== Metabolites detected in mouse orthotopic G422 glioblastoma tumours by negative-mode reverse-phase LC-MS ==

Mouse G422 glioblastoma cells were grown as orthotopic tumours in the brain. The mice were treated with AB680, an inhibitor of CD73, or with borneol. CD73 is the ecto-5'-nucleotidase that turns extracellular AMP into immunosuppressive adenosine. After perfusion to remove blood, the tumours were dissected, extracted with cold methanol and surveyed by untargeted negative-mode LC-MS; the names reported across all animals are listed together.

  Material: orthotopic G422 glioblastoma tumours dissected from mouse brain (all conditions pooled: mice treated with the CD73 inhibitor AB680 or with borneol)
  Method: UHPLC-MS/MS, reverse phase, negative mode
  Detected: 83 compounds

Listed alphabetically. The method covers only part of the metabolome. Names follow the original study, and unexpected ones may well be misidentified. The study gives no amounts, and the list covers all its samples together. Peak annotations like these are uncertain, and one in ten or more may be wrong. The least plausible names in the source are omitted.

  1-Methyladenosine
  12,13-DiHOME
  2'-Deoxyinosine
  2-Hydroxyglutaric acid
  2-Oxoglutaric acid
  5-Methyltetrahydrofolic acid
  6-Phosphogluconic acid
  ADP
  Adrenic acid
  Allantoin
  AMP
  Anserine
  Arachidonic acid
  Ascorbic acid
  Asp-Glu
  Asparagine
  cis-Aconitic acid
  Citric acid
  Citrulline
  CMP
  CMP-N-acetylneuraminic acid
  Cystathionine
  Deoxycytidine
  Dihomo-gamma-linolenic acid
  Dihydroxyacetone phosphate
  Docosahexaenoic acid
  Docosapentaenoic acid
  EPA
  FA 20:1
  FA 20:2
  FA 22:5
  FAD
  FMN
  Fumaric acid
  gamma-Glu-Leu
  GDP
  GDP-L-fucose
  Glu-Glu
  Glucosamine 6-phosphate
  Glutamine
  Glutathione disulfide
  Glycerol 3-phosphate
  GMP
  Guanosine
  Homovanillic acid
  IMP
  Indoxyl sulfate
  LPC 14:0
  LPC 16:0
  LPC 18:1
  LPC 18:2
  LPC 20:3
  LPC 20:4
  LPC 22:6
  LPE 16:0
  LPE 18:0
  LPE 18:1
  LPE 18:2
  LPE 20:4
  LPE 22:4
  LPE 22:6
  LPI 20:4
  LPS 18:0
  LPS 18:1
  LPS 22:6
  Malic acid
  N-Acetylaspartic acid
  N-Acetylaspartylglutamic acid
  N-Acetylneuraminic acid
  Palmitic acid
  Pantothenic acid
  Phosphoethanolamine
  Riboflavin
  Thymidine
  Tryptophan
  Tyrosine
  UDP-galactose
  UDP-N-acetylglucosamine
  UMP
  Uric acid
  Uridine
  Xanthine
  Xanthosine

The list covers several purine nucleotides (AMP, ADP, IMP, GMP) and the breakdown products xanthine, uric acid and allantoin, along with TCA-cycle intermediates and many lysophospholipids. N-acetylaspartate and N-acetylaspartylglutamate are typical of neurons, so some surrounding brain tissue may be included in the dissected tumours.